# Flavonoids detected in stems of the daylily Hemerocallis citrina

Hemerocallis citrina is a daylily grown in China for its edible flower buds and used in traditional medicine. Stems were taken from field-grown plants of the cultivar Datonghuanghua, pooled from fifteen plants, freeze-dried and extracted with aqueous methanol. Flavonoids were then measured by a widely targeted LC-MS/MS method that matches each compound against a library of standards.

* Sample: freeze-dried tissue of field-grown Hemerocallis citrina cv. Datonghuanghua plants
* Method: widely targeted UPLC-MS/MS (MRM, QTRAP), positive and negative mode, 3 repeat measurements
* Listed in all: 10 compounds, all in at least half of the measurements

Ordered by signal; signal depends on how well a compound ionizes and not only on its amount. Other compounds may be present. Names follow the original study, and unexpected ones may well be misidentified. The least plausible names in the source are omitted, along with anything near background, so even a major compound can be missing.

Isorhamnetin; Isoquercitrin (tentative); Quercetin; Isoorientin; Kaempferol; Catechin; Quercitrin; Apigenin 7-glucoside; Apigenin; Luteolin.

The stem profile is led by quercetin-type flavonols, chiefly isorhamnetin and a quercetin 3-glucoside, with kaempferol, catechin and the C-glycosylflavone isoorientin further down. Names from library matching in this kind of assay can confuse isomers that differ only in sugar position, so individual glycoside assignments are best treated as provisional. The three replicates are repeat extractions of one pooled sample, so variation between plants is not captured.